## PS 18:0_20:3

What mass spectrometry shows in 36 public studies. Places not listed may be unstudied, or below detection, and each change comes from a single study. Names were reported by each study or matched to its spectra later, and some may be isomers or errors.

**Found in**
  liver (Mus musculus): 2 studies
  heart (Mus musculus): 2 studies
  BmN cells (Bombyx mori): 1 study
  CHO-K1 cells (Cricetulus griseus): 1 study
  HCT116 cells (Homo sapiens): 1 study
  iPSC-derived brain organoids (Homo sapiens): 1 study
  colorectal tumor (Homo sapiens): 1 study
  LIM1215 cells (Homo sapiens): 1 study
  NCI-H460 cells (Homo sapiens): 1 study
  urine (Homo sapiens): 1 study
  meningioma (Homo sapiens): 1 study
  HepG2 cells (Homo sapiens): 1 study
  OVCAR-8 cells (Homo sapiens): 1 study
  786-O cells (Homo sapiens): 1 study
  cerebral cortex (Homo sapiens): 1 study
  PANC-1 cells (Homo sapiens): 1 study
  SW1990 cells (Homo sapiens): 1 study
  striatum (Mus musculus): 1 study
  EO771 cells (Mus musculus): 1 study
  cancer-associated adipocytes (Mus musculus): 1 study
  hematopoietic stem cells (Mus musculus): 1 study
  skin wound (Mus musculus): 1 study
  spleen B cells (Mus musculus): 1 study
  blood serum (Mus musculus): 1 study
  skin (Mus musculus): 1 study
  tear fluid (Mus musculus): 1 study
  C2C12 cells (Mus musculus): 1 study
  hepatocytes (Mus musculus): 1 study
  brain (Mus musculus): 1 study
  kidney (Mus musculus): 1 study
  bone marrow-derived megakaryocytes (Mus musculus): 1 study
  cerebral cortex (Mus musculus): 1 study
  alveolar macrophages (Mus musculus): 1 study
  skeletal muscle satellite cells (Ovis aries): 1 study
  liver (Rattus norvegicus): 1 study
  cardiomyocytes (Rattus norvegicus): 1 study
  liver (Sus scrofa): 1 study

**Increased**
  day 3 vs day 1 of megakaryocyte differentiation, in megakaryocytes differentiated in culture with thrombopoietin from bone marrow cells of C57BL/6J mice: 2.1-fold (n=3)
  day 7 vs day 1 of megakaryocyte differentiation, in megakaryocytes differentiated in culture with thrombopoietin from bone marrow cells of C57BL/6J mice: 2.2-fold (n=3)

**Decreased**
  ECI2 overexpression vs negative control vector, in human HCT116 colorectal cancer cells: 1.6-fold (n=3)
  MMD knockout vs non-targeting control, in human OVCAR-8 ovarian carcinoma cells: 2.2-fold (n=3)